== Faecal metabolites of adult captive Amur tigers (positive-mode LC-MS) ==

Faeces were sampled from healthy adult Amur tigers (Panthera tigris altaica), aged 4 to 9 years, housed in zoos and fed mainly chicken, beef and pork. Extracts were analysed by untargeted liquid chromatography–mass spectrometry in positive ionization mode. The material combines undigested diet, host secretions and the products of gut bacteria, which ferment protein heavily in carnivores.

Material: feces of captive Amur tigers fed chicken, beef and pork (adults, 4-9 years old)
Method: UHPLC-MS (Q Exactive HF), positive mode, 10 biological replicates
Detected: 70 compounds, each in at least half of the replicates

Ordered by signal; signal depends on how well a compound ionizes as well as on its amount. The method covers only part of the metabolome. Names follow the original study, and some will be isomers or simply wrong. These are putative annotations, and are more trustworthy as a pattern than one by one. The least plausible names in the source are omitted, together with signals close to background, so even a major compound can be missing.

rank	metabolite
1	Betaine
2	Valine
3	Phenylalanine
4	Nicotinic acid
5	Phenethylamine
6	Pipecolic acid
7	Indole
8	Creatinine
9	Xanthine
10	Oxindole
11	Uracil
12	N-Acetylputrescine
13	Sphingosine
14	Tyrosine
15	Proline
16	Leu-Pro
17	Methionine
18	Indole-3-acetic acid
19	Tryptophan
20	Nicotinamide
21	Cadaverine
22	Stearoyl ethanolamide
23	N8-Acetylspermidine
24	N6,N6,N6-Trimethyllysine
25	N-Acetylgalactosamine
26	Adenine
27	Val-Pro
28	Histamine
29	Serotonin
30	Spermidine
31	Riboflavin
32	Phenylacetylglycine
33	N6-Acetyllysine
34	1-Methylhistidine
35	MG 18:1
36	N-Acetylornithine
37	Urocanic acid
38	Ala-Ala
39	Ala-Pro
40	Sphinganine
41	MG 18:0
42	Guanine
43	CAR 16:0
44	Thiamine
45	Cytosine
46	trans-4-Hydroxyproline
47	3-Ureidopropionic acid
48	Tryptophol
49	Ala-Ile
50	N-Acetylarginine
51	Deoxyadenosine
52	Cytidine
53	Gly-Phe
54	Ala-Lys
55	Biotin
56	Gly-Tyr
57	Kynurenine
58	Ornithine
59	Tyr-Ala
60	Phe-Phe
61	Ala-Tyr
62	N-Acetylmethionine
63	3-Methylindole
64	5'-Methylthioadenosine
65	Deoxycytidine
66	Biliverdin
67	Cholesterol
68	Phenylacetylglutamine
69	Ala-Trp
70	Spermine

Betaine and free amino acids such as valine and phenylalanine rank near the top. Several products of bacterial amino-acid breakdown also rank high, among them phenethylamine from phenylalanine, indole and oxindole from tryptophan, and cadaverine and acetylated polyamines. These fit a protein-rich diet fermented by the gut microbiota.